## Metabolites in Enterococcus faecium culture supernatant (negative ion mode)

An Enterococcus faecium strain isolated from the feces of healthy chickens was passaged three times in tryptic soy broth (TSB), and the cell-free culture supernatant was collected by centrifugation. The supernatant was profiled by broad-targeted LC-MS/MS in negative ion mode. TSB is built from casein and soy digests plus glucose, so spent medium holds leftover medium components alongside compounds the bacteria release or modify.

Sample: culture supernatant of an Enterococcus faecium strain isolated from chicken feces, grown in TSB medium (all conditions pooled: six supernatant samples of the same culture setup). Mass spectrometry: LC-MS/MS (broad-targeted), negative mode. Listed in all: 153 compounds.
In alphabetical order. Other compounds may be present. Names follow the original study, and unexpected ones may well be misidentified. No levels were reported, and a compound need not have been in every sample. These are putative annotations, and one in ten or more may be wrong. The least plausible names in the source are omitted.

- 2-Deoxyribose 5-phosphate
- 2-Hydroxy-3-methylbutyric acid
- 2-Hydroxybutyric acid
- 2-Hydroxyglutaric acid
- 2-Hydroxyisocaproic acid
- 2-Isopropylmalic acid
- 2-Oxoglutaric acid
- 2-Phosphoglyceric acid
- 3-Isopropylmalic acid
- 3-Phosphoglyceric acid
- 4'-Phosphopantothenic acid
- 4-Hydroxyphenylacetic acid
- 5'-Deoxyadenosine
- Adenine
- ADP-ribose
- Ala-Ala
- Ala-Asn
- Ala-Gln
- Ala-Glu
- Ala-His
- Ala-Ile
- Ala-Leu
- Ala-Lys
- Ala-Met
- Ala-Ser
- Ala-Tyr
- Alanine
- AMP
- Arginine
- Asn-Ala
- Asn-Arg
- Asn-Asp
- Asn-Gln
- Asn-Glu
- Asn-Gly
- Asn-Lys
- Asn-Phe
- Asn-Pro
- Asn-Tyr
- Asn-Val
- Asp-Glu
- Asp-Gly
- Asp-Leu
- Asp-Lys
- Asp-Val
- Asparagine
- Aspartic acid
- Carbamoylaspartic acid
- Carnitine
- Citric acid
- Citrulline
- CMP
- Cyclo(His-Pro)
- Cys-Met
- Cys-Pro
- Cystathionine
- Cystine
- Deoxyguanosine
- Deoxyuridine
- Dihydrouridine
- Dihydroxyacetone phosphate
- FA 16:1
- FA 18:2
- Fructose
- Fructose 6-phosphate
- Galactose
- Gln-Asn
- Gln-Gln
- Gln-His
- Gln-Leu
- Gln-Pro
- Glu-Ala
- Glu-Gln
- Glu-Leu
- Glu-Thr
- Glu-Tyr
- Glu-Val
- Gluconic acid
- Glucose
- Glucose 6-phosphate
- Glutamic acid
- Glutamine
- Glutathione
- Glutathione disulfide
- Gly-Gly
- Gly-His
- Gly-Leu
- Gly-Pro
- Gly-Val
- Glyceric acid
- Glycerol 3-phosphate
- Glycine
- GMP
- His-Ala
- His-Gln
- His-Ile
- Homoserine
- Hydroxyphenyllactic acid
- Ile-Ala
- Ile-Asp
- Ile-Phe
- Ile-Thr
- Ile-Tyr
- Ile-Val
- Inosine
- Isobutyric acid
- Isocitric acid
- Ketoleucine
- Lactic acid
- Lauric acid
- Leu-Gln
- Leu-Ile
- Leu-Tyr
- Leucine
- Lys-Asp
- Lys-Ser
- Lys-Thr
- Malic acid
- Maltose
- Met-Gly
- Met-Leu
- Met-Pro
- Met-Val
- Methionine sulfoxide
- N-Acetylalanine
- N-Acetylglucosamine 1-phosphate
- Nicotinic acid
- Orotic acid
- Pantothenic acid
- Phe-Arg
- Phe-Asp
- Phe-His
- Phe-Ile
- Phenylalanine
- Phenyllactic acid
- Phosphoenolpyruvic acid
- Proline
- Propionic acid
- Pseudouridine
- Pyroglutamic acid
- Pyruvic acid
- S-Adenosylhomocysteine
- Serine
- Stearic acid
- Succinic acid
- Threonine
- Thymidine
- Tryptophan
- Tyrosine
- UMP
- Uracil
- Uridine
- Xanthine

Short peptides, which casein and soy digests supply in abundance, make up much of the list, together with glycolytic intermediates, sugars and TCA-cycle acids. Lactic, phenyllactic, hydroxyphenyllactic and 2-hydroxyisocaproic acids are all detected; these are typical fermentation products of lactic acid bacteria. Because no uninoculated medium is compared, any single compound here may come from the broth rather than from the bacteria.